PE 16:0_16:1

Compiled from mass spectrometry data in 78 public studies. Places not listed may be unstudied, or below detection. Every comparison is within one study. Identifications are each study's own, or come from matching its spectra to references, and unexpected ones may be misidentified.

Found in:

- liver (Mus musculus)	6 studies
- cultured cells (Candida albicans)	2 studies
- CHO-K1 cells (Cricetulus griseus)	2 studies
- HCT116 cells (Homo sapiens)	2 studies
- colon contents (Mus musculus)	2 studies
- embryo (Anopheles gambiae)	1 study
- whole organism (Caenorhabditis elegans)	1 study
- cultured cells (Candida glabrata)	1 study
- CHO-K1 GS cells (Cricetulus griseus)	1 study
- CHO-S cells (Cricetulus griseus)	1 study
- CHO DG44 cells (Cricetulus griseus)	1 study
- CHO-DXB11 cells (Cricetulus griseus)	1 study
- whole adult (Drosophila melanogaster)	1 study
- blood serum (Homo sapiens)	1 study
- HEK293T cells (Homo sapiens)	1 study
- iPSC-derived brain organoids (Homo sapiens)	1 study
- breast cancer xenograft (Homo sapiens with Mus musculus)	1 study
- breast cancer xenograft (Homo sapiens with Mus musculus with Gallus gallus)	1 study
- LIM1215 cells (Homo sapiens)	1 study
- NCI-H460 cells (Homo sapiens)	1 study
- HEC-1-B cells (Homo sapiens)	1 study
- breast milk (Homo sapiens)	1 study
- SH-SY5Y cells (Homo sapiens)	1 study
- gastric cancer cell lines (Homo sapiens)	1 study
- saliva (Homo sapiens)	1 study
- oropharynx (Homo sapiens)	1 study
- HepG2 cells (Homo sapiens)	1 study
- OVCAR-8 cells (Homo sapiens)	1 study
- 786-O cells (Homo sapiens)	1 study
- cerebral cortex (Homo sapiens)	1 study
- PANC-1 cells (Homo sapiens)	1 study
- breast cancer cell lines (Homo sapiens)	1 study
- mycelium (Kitasatospora aureofaciens)	1 study
- cultured cells (Klebsiella pneumoniae)	1 study
- cultured cells (Komagataella phaffii)	1 study
- larva (Lysiphlebia japonica)	1 study
- pupa (Lysiphlebia japonica)	1 study
- gastrocnemius muscle (Mus musculus)	1 study
- EO771 cells (Mus musculus)	1 study
- cancer-associated adipocytes (Mus musculus)	1 study
- bone marrow-derived osteoclasts (Mus musculus)	1 study
- skin wound (Mus musculus)	1 study
- feces (Mus musculus)	1 study
- feces (Mus musculus with Limosilactobacillus fermentum)	1 study
- spleen B cells (Mus musculus)	1 study
- inguinal white adipose tissue (Mus musculus)	1 study
- colon (Mus musculus)	1 study
- hepatocytes (Mus musculus)	1 study
- milk (Mus musculus)	1 study
- colon contents (Mus musculus with Toxoplasma gondii)	1 study
- brain (Mus musculus)	1 study
- CD8-positive T cells (Mus musculus)	1 study
- kidney (Mus musculus)	1 study
- cerebral cortex (Mus musculus)	1 study
- retina (Mus musculus)	1 study
- alveolar macrophages (Mus musculus)	1 study
- cultured cells (Mycolicibacterium smegmatis)	1 study
- rumen fluid (Ovis aries)	1 study
- skeletal muscle satellite cells (Ovis aries)	1 study
- cultured cells (Proteus mirabilis)	1 study
- cultured cells (Pseudomonas aeruginosa)	1 study
- cultured cells (Pseudomonas umsongensis)	1 study
- liver (Rattus norvegicus)	1 study
- feces (Sus scrofa)	1 study
- backfat (Sus scrofa)	1 study
- pupa (Telenomus remus)	1 study
- larva (Tenebrio molitor)	1 study
- larva (Thitarodes xiaojinensis)	1 study
- larva (Thitarodes xiaojinensis with Ophiocordyceps sinensis)	1 study
- blubber (Tursiops truncatus)	1 study
- cultured cells (Vibrio harveyi)	1 study
- cultured cells (Yarrowia lipolytica)	1 study
- forest soil (microbial community)	1 study

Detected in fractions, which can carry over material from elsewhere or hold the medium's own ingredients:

- flight muscle, mitochondria (Drosophila melanogaster)	1 study
- cultured cells, outer membrane vesicles (Escherichia coli)	1 study
- cultured cells, membranes (Escherichia coli)	1 study
- cultured cells, membranes (Fusobacterium nucleatum)	1 study
- cultured cells, membranes (Fusobacterium varium)	1 study
- Huh7 cells, Golgi apparatus (Homo sapiens)	1 study
- brain, synaptic junctions (Mus musculus)	1 study
- cultured cells, extracellular vesicles (Shewanella oneidensis)	1 study

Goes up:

- osteoclasts differentiated with RANKL from mouse bone marrow-derived macrophages; Darapladib vs no inhibitor, both during 5 days of RANKL-induced osteoclast differentiation: 1.5x (n=5)
- splenic CD8+ T cells from 8-week-old C57BL/6J mice, cultured in vitro; 12 h activation vs naive (0 h): 3.1x (n=3)
- splenic CD8+ T cells from 8-week-old C57BL/6J mice, cultured in vitro; 24 h activation vs naive (0 h): 5.1x (n=3)
- splenic CD8+ T cells from 8-week-old C57BL/6J mice, cultured in vitro; 48 h activation vs naive (0 h): 13x (n=3)
- splenic CD8+ T cells from 8-week-old C57BL/6J mice, cultured in vitro; 96 h after activation vs naive (0 h): 5.4x (n=3)
- Candida glabrata cells incubated in DMEM; ASN2 deletion vs wild type, both 3 h in DMEM: 2.2x (n=6)
- mouse EO771 breast cancer cells; palmitoleic acid (5 µM, 2 days) vs DMSO: 4.6x (n=3)
- human HepG2 hepatoma cells; palmitate (0.25 mM, 24 h) vs untreated: 1.7x (n=3)
- human OVCAR-8 ovarian carcinoma cells; MMD knockout vs non-targeting control: 1.7x (n=3)
- biofilm-infected diabetic skin wound tissue of C57BL/6J mice; Rhein hydrogel vs vehicle: 2x (n=3)
- donor T follicular helper cells sorted from spleens of mouse recipients 8 days after LCMV infection; Acaca deficiency vs control, day 8 after LCMV infection: 1.7x (n=4)

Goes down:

- interscapular brown adipose tissue of mice; high-MUFA diet vs low-fat diet, both at room temperature: 1.6x (n=5)
- human HCT116 colorectal cancer cells; ECI2 overexpression vs negative control vector: 1.5x (n=3)
- liver of mice; female vs male, both XY sex chromosomes: 1.6x (n=11)
- liver of mice; female vs male, both XX sex chromosomes: 1.9x (n=10)
- liver of mice; methionine-choline deficient diet vs control diet: 11x (n=6)